== 11,12-DiHETrE ==

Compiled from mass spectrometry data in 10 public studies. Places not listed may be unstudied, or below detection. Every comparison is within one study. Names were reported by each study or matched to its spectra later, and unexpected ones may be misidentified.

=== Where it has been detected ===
  blood serum (Mus musculus): 2 studies
  HD11 cells (Gallus gallus): 1 study
  blood plasma (Homo sapiens): 1 study
  blood serum (Homo sapiens): 1 study
  oral squamous cell carcinoma (Mus musculus): 1 study
  liver (Mus musculus): 1 study
  colon (Mus musculus): 1 study
  bronchoalveolar lavage fluid (Mus musculus): 1 study
  bronchoalveolar lavage fluid (Mus musculus with Influenza A virus): 1 study
  blood plasma (Rattus norvegicus): 1 study

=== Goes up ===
  influenza X31 infection (day 7) vs mock — bronchoalveolar lavage fluid of C57BL/6 mice — 2.4x (n=10)
  influenza PR8 infection, 200 PFU (day 7) vs mock — bronchoalveolar lavage fluid of C57BL/6 mice — 7.3x (n=10)
  influenza PR8 infection (6 days) vs mock (PBS, 19 days) — bronchoalveolar lavage fluid of C57BL/6 mice — 10x (n=4)
  influenza PR8 infection (9 days) vs mock (PBS, 19 days) — bronchoalveolar lavage fluid of C57BL/6 mice — 19x (n=4)
  influenza PR8 infection (11 days) vs mock (PBS, 19 days) — bronchoalveolar lavage fluid of C57BL/6 mice — 12x (n=4)
  influenza PR8 infection (13 days) vs mock (PBS, 19 days) — bronchoalveolar lavage fluid of C57BL/6 mice — 5.8x (n=3)
  influenza PR8 infection (day 6) vs PBS mock — bronchoalveolar lavage fluid of C57BL/6 mice — 4.3x (n=5)
  influenza PR8 infection (day 9) vs PBS mock — bronchoalveolar lavage fluid of C57BL/6 mice — 12x (n=5)
  influenza PR8 infection (day 11) vs PBS mock (day 11) — bronchoalveolar lavage fluid of C57BL/6 mice — 3.6x (n=5)
  influenza X31 day 3 vs mock (PBS, day 13) — bronchoalveolar lavage fluid of C57BL/6 mice — 2.2x (n=4)
  influenza X31 day 5 vs mock (PBS, day 13) — bronchoalveolar lavage fluid of C57BL/6 mice — 4x (n=4)
  influenza X31 day 7 vs mock (PBS, day 13) — bronchoalveolar lavage fluid of C57BL/6 mice — 3.5x (n=4)
  influenza PR8 day 6 vs mock (PBS, day 13) — bronchoalveolar lavage fluid of C57BL/6 mice — 5.6x (n=4)
  influenza PR8 day 9 vs mock (PBS, day 13) — bronchoalveolar lavage fluid of C57BL/6 mice — 7.9x (n=4)
  L. reuteri LR21 treatment vs none, both with LPS — chicken HD11 macrophage cells — 13x (n=5)